== Targeted polar metabolites in heart ventricle of young wild-type mice on chow ==

Heart ventricles were taken from wild-type mice fed standard chow and killed at two months of age after a short fast. The tissue was extracted with methanol, chloroform and water, and a fixed panel of polar metabolites was measured by multiple reaction monitoring. The panel covers nucleotides and nucleobases, coenzyme A thioesters, redox cofactors and methyl-cycle intermediates. It also includes reduced and oxidized glutathione and 8-oxoguanine, which are used as markers of oxidative stress.

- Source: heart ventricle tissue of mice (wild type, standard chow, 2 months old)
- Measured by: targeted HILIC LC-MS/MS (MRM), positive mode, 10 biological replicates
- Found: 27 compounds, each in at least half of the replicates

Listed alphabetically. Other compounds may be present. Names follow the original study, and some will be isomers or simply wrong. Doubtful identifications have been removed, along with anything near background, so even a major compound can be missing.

3-Phosphoglyceric acid; Acetoacetyl-CoA; Acetyl-CoA; cAMP; CDP-choline; cGMP; CMP; Cytidine; Cytosine; FAD; GDP; Glutathione; Glutathione disulfide; GMP; GTP; Guanine; Guanosine; Malonyl-CoA; Methylcytosine.
NAD+; Oxoguanine; Phosphoenolpyruvic acid; S-Adenosylhomocysteine; S-Adenosylmethionine; UMP; Uracil; Uridine.

The panel targets several distinct pathways: the glutathione redox pair, the acyl-CoA pool feeding fatty-acid synthesis and oxidation (acetyl-, malonyl- and acetoacetyl-CoA), and the S-adenosylmethionine methyl cycle. Oxidized nucleobase and methylated cytosine are measured as free bases in the tissue extract, not within DNA.